N,N-Dimethylvaline

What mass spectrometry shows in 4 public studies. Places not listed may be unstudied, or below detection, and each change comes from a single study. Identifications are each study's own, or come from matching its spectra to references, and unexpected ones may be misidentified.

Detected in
cecal contents (Mus musculus); 1 study
feces (Mus musculus); 1 study
cecal content (Rattus norvegicus); 1 study
grain (Triticum aestivum); 1 study

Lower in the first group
antibiotic treatment vs untreated, in feces of female C57BL/6J mice: 20× (n=8)